## TG 16:0_16:0_18:2

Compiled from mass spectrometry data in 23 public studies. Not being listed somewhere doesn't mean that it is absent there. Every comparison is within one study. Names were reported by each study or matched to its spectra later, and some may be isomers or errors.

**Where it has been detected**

  liver (Mus musculus) [3 studies]
  shoot (Arabidopsis thaliana) [2 studies]
  colon contents (Mus musculus) [2 studies]
  whole organism (Aphis gossypii) [1 study]
  root (Arabidopsis thaliana) [1 study]
  seed (Arabidopsis thaliana) [1 study]
  wing (Bombyx mori) [1 study]
  liver (Canis lupus familiaris) [1 study]
  lung (Canis lupus familiaris) [1 study]
  lung (Canis lupus familiaris with Toxocara canis) [1 study]
  seed (Coffea arabica) [1 study]
  kidney marrow (Danio rerio) [1 study]
  blood plasma (Homo sapiens) [1 study]
  blood serum (Homo sapiens) [1 study]
  larva (Lysiphlebia japonica) [1 study]
  pupa (Lysiphlebia japonica) [1 study]
  blood plasma (Mus musculus) [1 study]
  heart (Mus musculus) [1 study]
  milk (Mus musculus) [1 study]
  colon contents (Mus musculus with Toxoplasma gondii) [1 study]
  kidney (Mus musculus) [1 study]
  colon contents (Mus musculus with Trichinella spiralis) [1 study]
  anther (Triticum aestivum) [1 study]
  leaf (Zea mays) [1 study]

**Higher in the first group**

  whole bodies of the parasitoid wasp Lysiphlebia japonica dissected from cotton-melon aphids | pupae vs 3-day-old larvae | 5.1x (n=6)
  shoots of 14-day-old Arabidopsis thaliana seedlings grown in vitro | 100 ng/ml tunicamycin vs 0.01% DMSO mock, ire1a ire1b double mutant | 1.7x (n=6)
  shoots of 14-day-old Arabidopsis thaliana seedlings grown in vitro | ire1a ire1b double mutant vs wild type, both on 0.003% DMSO mock | 1.6x (n=6)
  shoots of 14-day-old Arabidopsis thaliana seedlings grown in vitro | ire1a ire1b double mutant vs wild type, both on 30 ng/ml tunicamycin | 2.1x (n=6)
  shoots of 14-day-old Arabidopsis thaliana seedlings grown in vitro | ire1a ire1b double mutant vs wild type, both on 100 ng/ml tunicamycin | 2.7x (n=6)

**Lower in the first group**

  colonic contents of female C57BL/6J mice | acute Toxoplasma gondii ME49 infection (day 10) vs PBS-gavaged uninfected | 4.8x (n=6)
  shoots of 14-day-old Arabidopsis thaliana seedlings grown in vitro | IRE1A-complemented vs ire1a ire1b double mutant, both on tunicamycin | 1.7x (n=6)